**Ascorbic acid 2-sulfate**

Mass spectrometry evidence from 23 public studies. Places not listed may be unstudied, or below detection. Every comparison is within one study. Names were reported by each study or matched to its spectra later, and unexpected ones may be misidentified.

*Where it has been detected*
blood plasma (Homo sapiens) — 8 studies
blood serum (Mus musculus) — 4 studies
urine (Homo sapiens) — 2 studies
feces (Homo sapiens) — 2 studies
blood serum (Homo sapiens) — 2 studies
breast milk (Homo sapiens) — 1 study
skin (Homo sapiens) — 1 study
breast tumor (Homo sapiens) — 1 study
patient-derived xenograft tumor (Homo sapiens with Mus musculus) — 1 study
meconium (Homo sapiens) — 1 study
blood plasma (Mus musculus) — 1 study
prostate (Mus musculus) — 1 study
placenta (Mus musculus) — 1 study
fetal serum (Mus musculus) — 1 study
liver (Mus musculus) — 1 study
blood serum (Rattus norvegicus) — 1 study
blood serum (Sus scrofa) — 1 study